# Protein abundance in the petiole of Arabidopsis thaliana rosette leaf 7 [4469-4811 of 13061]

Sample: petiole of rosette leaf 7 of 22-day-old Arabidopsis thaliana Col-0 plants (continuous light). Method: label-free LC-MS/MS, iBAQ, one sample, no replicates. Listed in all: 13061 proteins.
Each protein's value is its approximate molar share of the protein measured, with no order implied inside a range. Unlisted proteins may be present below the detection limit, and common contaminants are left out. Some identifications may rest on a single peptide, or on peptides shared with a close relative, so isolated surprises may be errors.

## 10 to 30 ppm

| Symbol | Name |
| --- | --- |
| 3BETAHSD/D1 | 3beta-hydroxysteroid-dehydrogenase/decarboxylase isoform 1 |
| 4CL2 | 4-coumarate--CoA ligase 2 |
| AAO2 | Indole-3-acetaldehyde oxidase |
| ABC1K3 | Protein ACTIVITY OF BC1 COMPLEX KINASE 3, chloroplastic |
| ABCB1 | ABC transporter B family member 1 |
| ABCB29 | ABC transporter B family member 29, chloroplastic |
| ABCF5 | ABC transporter F family member 5 |
| ABCG12 | ABC transporter G family member 12 |
| ABCG7 | ABC transporter G family member 7 |
| ABCI20 | ABC transporter I family member 20 |
| ACA10 | Calcium-transporting ATPase 10, plasma membrane-type |
| ACD11 | Accelerated cell death 11 |
| ACT11 | Actin-11 |
| ADF1 | Actin-depolymerizing factor 1 |
| ADT2 | Arogenate dehydratase/prephenate dehydratase 2, chloroplastic |
| AGD6 | Probable ADP-ribosylation factor GTPase-activating protein AGD6 |
| AIP1-1 | Actin-interacting protein 1-1 |
| ANN3 | Annexin D3 |
| AP3M | AP-3 complex subunit mu |
| APC1 | Calcium-dependent mitochondrial ATP-magnesium/phosphate carrier protein 1 |
| APY6 | Probable apyrase 6 |
| ARAC6 | Rac-like GTP-binding protein ARAC6 |
| ARAD1 | Probable arabinosyltransferase ARAD1 |
| ARASP | Membrane metalloprotease ARASP, chloroplastic |
| ARD2 | Acireductone dioxygenase 2 |
| ARF8 | Auxin response factor 8 |
| ASP4 | Aspartate aminotransferase, cytoplasmic isozyme 2 |
| At1g03030 | (thale cress) hypothetical protein |
| At1g04800 | At1g04800 |
| At1g05150 | Uncharacterized TPR repeat-containing protein At1g05150 |
| At1g06440 | (thale cress) hypothetical protein |
| At1g07990 | Uncharacterized protein At1g07990 |
| At1g12850 | At1g12850/F13K23_8 |
| At1g13730 | At1g13730 |
| At1g15470 | Serine-threonine kinase receptor-associated protein |
| At1g16210 | Coiled-coil domain-containing protein |
| At1g18440 | Peptidyl-tRNA hydrolase, chloroplastic |
| At1g18660 | (thale cress) hypothetical protein |
| At1g19430 | Probable methyltransferase PMT28 |
| At1g21660 | AT1G21660 protein |
| At1g25375 | Metallo-hydrolase/oxidoreductase superfamily protein |
| At1g26160 | 5'-deoxynucleotidase |
| At1g26300 | BSD domain-containing protein |
| At1g26761 | Arabinanase/levansucrase/invertase |
| At1g27290 | AT1G27290 protein |
| At1g32520 | Uncharacterized protein At1g32520 |
| At1g33170 | Probable methyltransferase PMT18 |
| At1g33780 | Electron transporter, putative (DUF179) |
| At1g47840 | Hexokinase-like 1 protein |
| At1g47970 | At1g47970 |
| At1g55840 | At1g55840/F14J16_2 |
| At1g64760 | Glucan endo-1,3-beta-glucosidase 8 |
| At1g64880 | S5 DRBM domain-containing protein |
| At1g66520 | Methionyl-tRNA formyltransferase, mitochondrial |
| At1g71790 | F-actin-capping protein subunit beta |
| At1g72340 | Translation initiation factor eIF2B subunit alpha |
| At1g72480 | Uncharacterized protein At1g72480 |
| At1g73650 | Steroid 5-alpha reductase C-terminal domain-containing protein |
| At1g80930 | At1g80930/F23A5_23 |
| At2g01070 | Lung seven transmembrane receptor family protein |
| At2g01630 | Glucan endo-1,3-beta-glucosidase 3 |
| At2g14835 | Expressed protein |
| At2g19780 | Cell wall hydroxyproline-rich glycoprotein |
| At2g20050/At2g20040 | Protein phosphatase 2C and cyclic nucleotide-binding/kinase domain-containing protein |
| At2g20390 | Cytochrome oxidase complex assembly protein |
| At2g20560 | J domain-containing protein |
| At2g20940 | DUF1279 domain-containing protein |
| At2g21590 | Probable glucose-1-phosphate adenylyltransferase large subunit, chloroplastic |
| At2g21860 | At2g21860/F7D8.18 |
| At2g23390 | Uncharacterized protein |
| At2g23940 | Transmembrane protein |
| At2g28680 | Cupin type-1 domain-containing protein |
| At2g29310 | Tropinone reductase homolog At2g29310 |
| At2g30880 | Uncharacterized protein At2g30880 |
| At2g31060 | Putative GTP-binding protein |
| At2g34930 | Disease resistance family protein / LRR family protein |
| At2g38000 | Chaperone protein dnaJ-like protein |
| At2g41040 | Uncharacterized methyltransferase At2g41040, chloroplastic |
| At2g41600 | Mitochondrial glycoprotein family protein |
| At3g02710 | ARM repeat superfamily protein |
| At3g03320 | ASCH domain-containing protein |
| At3g07570 | Cytochrome b561 and DOMON domain-containing protein At3g07570 |
| At3g09540 | Pectate lyase |
| AT3G09980 |  |
| At3g10130 | Heme-binding-like protein At3g10130, chloroplastic |
| AT3G11450 |  |
| At3g12010 | C18orf8 |
| At3g12370 | Large ribosomal subunit protein uL10c |
| At3g13410 | 2-C-methyl-D-erythritol 4-phosphate cytidylyltransferase |
| At3g14620 | Putative cytochrome P450 |
| At3g16200 | DNA-directed RNA polymerase subunit beta |
| At3g16230 | AT3G16230 protein |
| At3g16760 | At3g16760 |
| At3g18050 | (thale cress) hypothetical protein |
| At3g22520 | DUF7081 domain-containing protein |
| At3g22560 | Acyl-CoA N-acyltransferases (NAT) superfamily protein |
| At3g24040 | Glycosyltransferase |
| At3g25700 | Eukaryotic aspartyl protease family protein |
| At3g28720 | (thale cress) hypothetical protein |
| At3g29635 | Anthocyanin acyltransferase-like protein |
| At3g46490 | 2-oxoglutarate (2OG) and Fe(II)-dependent oxygenase superfamily protein |
| At3g49140 | Uncharacterized protein At3g49140 |
| At3g53470 | 2,3-bisphosphoglycerate-independent phosphoglycerate mutase |
| At3g58600 | Adaptin ear-binding coat-associated protein 1 NECAP-1 |
| AT3G59820 |  |
| At3g60910 | S-adenosyl-L-methionine-dependent methyltransferases superfamily protein |
| AT3G61980 |  |
| At4g01290 | Uncharacterized protein At4g01290 |
| At4g02480 | Uncharacterized protein At4g02480 |
| At4g03130 | BRCT domain-containing DNA repair protein |
| At4g05540 | P-loop containing nucleoside triphosphate hydrolases superfamily protein |
| At4g06599 | Ubiquitin-like domain-containing CTD phosphatase |
| At4g08320 | TPR8 |
| At4g10330 | (thale cress) hypothetical protein |
| At4g11410 | NAD(P)-binding Rossmann-fold superfamily protein |
| At4g12230 | Maspardin |
| At4g12600 | Ribosomal protein L7Ae/L30e/S12e/Gadd45 family protein |
| AT4G17140 |  |
| At4g25770 | (thale cress) hypothetical protein |
| At4g26480 | KH domain-containing protein At4g26480 |
| At4g28740 | LOW PSII ACCUMULATION-like protein |
| At4g29360 | Glucan endo-1,3-beta-glucosidase 12 |
| At4g34500 | Probable receptor-like serine/threonine-protein kinase At4g34500 |
| At4g36210 | Transmembrane/coiled-coil protein (DUF726) |
| At4g36390 | CDK5RAP1-like protein |
| At4g36680 | Small ribosomal subunit protein mL103 (rPPR7) |
| At4g37330 | Cytochrome P450 like protein |
| At4g39840 | Cell wall integrity/stress response component-like protein |
| At5g04600 | (thale cress) hypothetical protein |
| At5g06430 | Uncharacterized protein At5g06430 |
| AT5G08450 |  |
| At5g09390 | OCRE domain-containing protein |
| At5g10770 | Aspartyl protease family protein At5g10770 |
| At5g11910 | Alpha/beta-Hydrolases superfamily protein |
| At5g12410 | THUMP domain-containing protein |
| At5g18850 | Low-density receptor-like protein |
| At5g22020 | At5g22020 |
| At5g22480 | Zinc finger ZPR1-type domain-containing protein |
| At5g24840 | tRNA (guanine-N(7)-)-methyltransferase |
| At5g25070 | Neurofilament light protein |
| At5g26880 | AGL26 |
| At5g38890 | At5g38890 |
| At5g40190 | RNA ligase/cyclic nucleotide phosphodiesterase family protein |
| At5g42470 | BRISC and BRCA1-A complex member 2 |
| AT5G43100 |  |
| At5g44390 | Berberine bridge enzyme-like 25 |
| At5g46620 | (thale cress) hypothetical protein |
| AT5G47860 |  |
| At5g49540 | ER membrane protein complex subunit 6 |
| At5g49900 | Non-lysosomal glucosylceramidase |
| At5g52780 | Uncharacterized protein PAM68-like |
| At5g56590 | Glucan endo-1,3-beta-glucosidase 13 |
| At5g58200 | Phosphoesterase |
| At5g59480 | Putative ripening-related protein-like |
| AT5G62720 |  |
| At5g64270 | Nuclear protein-like |
| AT5G64670 |  |
| At5g65950 | Uncharacterized protein At5g65950 |
| At5g66290 | BLOC-1-related complex subunit 5 |
| At5g67290 | Uncharacterized protein At5g67290 |
| ATG8A | Autophagy-related protein 8a |
| AUX1 | Auxin transporter protein 1 |
| B''DELTA | Probable serine/threonine protein phosphatase 2A regulatory subunit B''delta |
| C/VIF1 | Cell wall / vacuolar inhibitor of fructosidase 1 |
| CALS10 | Callose synthase 10 |
| CBL3 | Calcineurin B-like protein 3 |
| CBP20 | Nuclear cap-binding protein subunit 2 |
| CBSDUF6 | DUF21 domain-containing protein At4g33700 |
| CCR4-2 | Carbon catabolite repressor protein 4 homolog 2 |
| CCS1 | Cytochrome c biogenesis protein CCS1, chloroplastic |
| CIP7 | COP1-interacting protein 7 |
| CKA3 | Casein kinase II subunit alpha-3 |
| COG1 | Conserved oligomeric Golgi complex subunit 1 |
| COG2 | Conserved oligomeric Golgi complex subunit 2 |
| COG6 | Conserved oligomeric Golgi complex subunit 6 |
| COG8 | Conserved oligomeric Golgi complex subunit 8 |
| CPK1 | Calcium-dependent protein kinase 1 |
| CPK10 | Calcium-dependent protein kinase 10 |
| CPK32 | Calcium-dependent protein kinase 32 |
| CPK4 | Calcium-dependent protein kinase 4 |
| CPN60B4 | Chaperonin 60 subunit beta 4, chloroplastic |
| CpNIFS3 | Probable L-cysteine desulfhydrase, chloroplastic |
| CUL4 | Cullin-4 |
| CYP21-1 | Peptidyl-prolyl cis-trans isomerase CYP21-1 |
| CYP40 | Peptidyl-prolyl cis-trans isomerase CYP40 |
| CYP71B22 | Cytochrome P450 71B22 |
| CYP71B34 | Cytochrome P450 71B34 |
| CYP81D1 | Cytochrome P450 81D1 |
| CYP86A2 | Cytochrome P450 86A2 |
| DDL | FHA domain-containing protein DDL |
| DEGP9 | Protease Do-like 9 |
| DER2.1 | Derlin-2.1 |
| DGK7 | Diacylglycerol kinase 7 |
| DSPTP1B | Dual specificity protein phosphatase 1B |
| EBS | Chromatin remodeling protein EBS |
| ECT4 | YTH domain-containing protein ECT4 |
| EIF4G | Eukaryotic translation initiation factor 4G |
| EMB1796 | Pentatricopeptide repeat-containing protein At3g49240, mitochondrial |
| ENODL8 | Early nodulin-like protein 8 |
| ETFQO | Electron transfer flavoprotein-ubiquinone oxidoreductase, mitochondrial |
| FAD2 | Delta(12)-fatty-acid desaturase |
| FBN5 | Fibrillin-5, chloroplastic |
| FIM5 | Fimbrin-5 |
| FKBP42 | Peptidyl-prolyl cis-trans isomerase FKBP42 |
| FLA12 | Fasciclin-like arabinogalactan protein 12 |
| FMOGS-OX2 | Flavin-containing monooxygenase FMO GS-OX2 |
| FOLB1 | Dihydroneopterin aldolase 1 |
| FSD3 | Superoxide dismutase [Fe] 3, chloroplastic |
| GATC | Glutamyl-tRNA(Gln) amidotransferase subunit C, chloroplastic/mitochondrial |
| GAUT10 | Probable galacturonosyltransferase 10 |
| GC5 | Golgin candidate 5 |
| GGH1 | Gamma-glutamyl hydrolase 1 |
| GGH3 | Probable gamma-glutamyl hydrolase 3 |
| GGPPS9 | Geranylgeranyl pyrophosphate synthase 9, chloroplastic |
| GH3.15 | Indole-3-acetic acid-amido synthetase GH3.15 |
| GIP1 | GBF-interacting protein 1 |
| GLY1 | Glycerol-3-phosphate dehydrogenase [NAD(+)] 2, chloroplastic |
| GNAT9 | GCN5-related N-acetyltransferase 9 |
| GNL1 | ARF guanine-nucleotide exchange factor GNL1 |
| GPAT8 | Probable glycerol-3-phosphate acyltransferase 8 |
| GPT1 | Glucose-6-phosphate/phosphate translocator 1, chloroplastic |
| GRXC3 | Glutaredoxin-C3 |
| GUX3 | Putative UDP-glucuronate:xylan alpha-glucuronosyltransferase 3 |
| HIPP09 | Heavy metal-associated isoprenylated plant protein 9 |
| HIPP36 | Heavy metal-associated isoprenylated plant protein 36 |
| HSP90-1 | Heat shock protein 90-1 |
| IMP1B | Mitochondrial ATP-independent inner membrane protease subunit 2 |
| KCS19 | 3-ketoacyl-CoA synthase 19 |
| KEA3 | K(+) efflux antiporter 3, chloroplastic |
| LACS2 | Long chain acyl-CoA synthetase 2 |
| LARP1C | La-related protein 1C |
| LCKB2 | Sphingoid long-chain bases kinase 2, mitochondrial |
| LOX1 | Linoleate 9S-lipoxygenase 1 |
| LPPG | Lipid phosphate phosphatase gamma |
| LUH | Transcriptional corepressor LEUNIG_HOMOLOG |
| LYM3 | LysM domain-containing GPI-anchored protein 3 |
| MAN6 | Mannan endo-1,4-beta-mannosidase 6 |
| MES14 | Putative methylesterase 14, chloroplastic |
| MGD2 | Monogalactosyldiacylglycerol synthase 2, chloroplastic |
| MIK2 | MDIS1-interacting receptor like kinase 2 |
| MNS2 | Mannosyl-oligosaccharide 1,2-alpha-mannosidase MNS2 |
| MPK8 | Mitogen-activated protein kinase 8 |
| NAA20 | N-terminal acetyltransferase B complex catalytic subunit NAA20 |
| NAT3 | Nucleobase-ascorbate transporter 3 |
| NFD2 | Protein NUCLEAR FUSION DEFECTIVE 2 |
| NHX1 | Sodium/hydrogen exchanger 1 |
| NIA1 | Nitrate reductase [NADH] 1 |
| NOI4 | Protein NOI4 |
| NSH3 | Nucleoside hydrolase 3 |
| NSN1 | Guanine nucleotide-binding protein-like NSN1 |
| NSP3 | Thiohydroximate-O-sulfate sulfur/sulfate-lyase (nitrile-forming) NSP3 |
| NUP205 | Nuclear pore complex protein NUP205 |
| OFUT1 | O-fucosyltransferase 1 |
| OHP1 | Light-harvesting complex-like protein OHP1, chloroplastic |
| OR | Protein ORANGE, chloroplastic |
| PAM68 | Protein PAM68, chloroplastic |
| PBB2 | Proteasome subunit beta type-7-B |
| PBE2 | Proteasome subunit beta type-5-B |
| PDLP7 | Plasmodesmata-located protein 7 |
| PDPK1 | 3-phosphoinositide-dependent protein kinase 1 |
| PEL1 | Protein PELOTA 1 |
| PER47 | Peroxidase 47 |
| PES1 | Phytyl ester synthase 1, chloroplastic |
| PHO1-H10 | Phosphate transporter PHO1 homolog 10 |
| PII1 | Protein involved in starch initiation 1 |
| PLP3B | Thioredoxin domain-containing protein PLP3B |
| PLR3 | Probable pinoresinol-lariciresinol reductase 3 |
| PMAT2 | Phenolic glucoside malonyltransferase 2 |
| PME32 | Probable pectinesterase/pectinesterase inhibitor 32 |
| PNM1 | Small ribosomal subunit protein mL104 (rPPR9) |
| POT13 | Potassium transporter 13 |
| PP2A2 | Serine/threonine-protein phosphatase PP2A-2 catalytic subunit |
| PP7 | Serine/threonine-protein phosphatase 7 |
| PRN2 | Pirin-like protein 2 |
| PSA2 | Protein PHOTOSYSTEM I ASSEMBLY 2, chloroplastic |
| PSAH2 | Photosystem I reaction center subunit VI-2, chloroplastic |
| PURU1 | Formyltetrahydrofolate deformylase 1, mitochondrial |
| PUX5 | Plant UBX domain-containing protein 5 |
| PVA22 | Vesicle-associated protein 2-2 |
| PXN | Peroxisomal nicotinamide adenine dinucleotide carrier |
| PYRR | Riboflavin biosynthesis protein PYRR, chloroplastic |
| QSOX2 | Sulfhydryl oxidase 2 |
| RABA1F | Ras-related protein RABA1f |
| RABG3B | Ras-related protein RABG3b |
| REC3 | Protein REDUCED CHLOROPLAST COVERAGE 3 |
| REM19 | B3 domain-containing protein REM19 |
| RFS6 | Probable galactinol--sucrose galactosyltransferase 6 |
| RH21 | DEAD-box ATP-dependent RNA helicase 21 |
| RH22 | DEAD-box ATP-dependent RNA helicase 22 |
| RH39 | DEAD-box ATP-dependent RNA helicase 39 |
| RH5 | DEAD-box ATP-dependent RNA helicase 5 |
| RIBA3 | Monofunctional riboflavin biosynthesis protein RIBA 3, chloroplastic |
| RNS2 | Ribonuclease 2 |
| RPA3A | Replication protein A 14 kDa subunit A |
| RPI2 | Probable ribose-5-phosphate isomerase 2 |
| RPL3B | Large ribosomal subunit protein uL3m |
| RPL7A | Large ribosomal subunit protein uL30z |
| RRP41L | Exosome complex component RRP41-like |
| RSZ22A | Serine/arginine-rich splicing factor RSZ22A |
| SAL3 | Probable 3'(2'),5'-bisphosphate nucleotidase 3 |
| SBT1.5 | Subtilisin-like protease SBT1.5 |
| SC35 | Serine/arginine-rich splicing factor SC35 |
| SCD2 | Coiled-coil domain-containing protein SCD2 |
| SCPL24 | Serine carboxypeptidase 24 |
| SDH2-2 | Succinate dehydrogenase [ubiquinone] iron-sulfur subunit 2, mitochondrial |
| SECE1 | Preprotein translocase subunit SECE1 |
| SHL | Chromatin remodeling protein SHL |
| SIA2 | Sialyltransferase-like protein 2 |
| SIP1-1 | Aquaporin SIP1-1 |
| SMU1 | Suppressor of mec-8 and unc-52 protein homolog 1 |
| SOBIR1 | Leucine-rich repeat receptor-like serine/threonine/tyrosine-protein kinase SOBIR1 |
| SOT12 | Cytosolic sulfotransferase 12 |
| SPHK1 | Sphingosine kinase 1 |
| SPK1 | Guanine nucleotide exchange factor SPIKE 1 |
| SPT16 | FACT complex subunit SPT16 |
| SRF6 | Protein STRUBBELIG-RECEPTOR FAMILY 6 |
| STY46 | Serine/threonine-protein kinase STY46 |
| SWEET17 | Bidirectional sugar transporter SWEET17 |
| TAF15B | Transcription initiation factor TFIID subunit 15b |
| TATC | Sec-independent protein translocase protein TATC, chloroplastic |
| TBL24 | Protein trichome birefringence-like 24 |
| TCP22 | Transcription factor TCP22 |
| TIC22L | Protein TIC 22-like, chloroplastic |
| TIM10 | Mitochondrial import inner membrane translocase subunit TIM10 |
| TMK3 | Receptor-like kinase TMK3 |
| TOPP3 | Serine/threonine-protein phosphatase PP1 isozyme 3 |
| TRX9 | Thioredoxin H9 |
| TTM3 | Triphosphate tunnel metalloenzyme 3 |
| U2AF35B | Splicing factor U2af small subunit B |
| UBC1 | Ubiquitin-conjugating enzyme E2 1 |
| UBC35 | Ubiquitin-conjugating enzyme E2 35 |
| UBP1A | Oligouridylate-binding protein 1A |
| UBP3 | Ubiquitin carboxyl-terminal hydrolase 3 |
| UGD1 | UDP-glucose 6-dehydrogenase 1 |
| UKL3 | Uridine kinase-like protein 3 |
| UPF2 | Regulator of nonsense transcripts UPF2 |
| UXS5 | UDP-glucuronic acid decarboxylase 5 |
| VAD1 | Protein VASCULAR ASSOCIATED DEATH 1, chloroplastic |
| VIII-1 | Myosin-1 |
| VPS25 | Vacuolar protein sorting-associated protein 25 |
| VPS9A | Vacuolar protein sorting-associated protein 9A |
| WEB1 | Protein WEAK CHLOROPLAST MOVEMENT UNDER BLUE LIGHT 1 |
| ZFWD2 | Zinc finger CCCH domain-containing protein 63 |